**SM 16:0;O2/18:0**

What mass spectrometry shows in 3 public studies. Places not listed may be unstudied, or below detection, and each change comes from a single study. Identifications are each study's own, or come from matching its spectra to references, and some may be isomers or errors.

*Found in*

- gingiva (Homo sapiens) — 1 study
- chondrocytes (Mus musculus) — 1 study
- eye (Mus musculus) — 1 study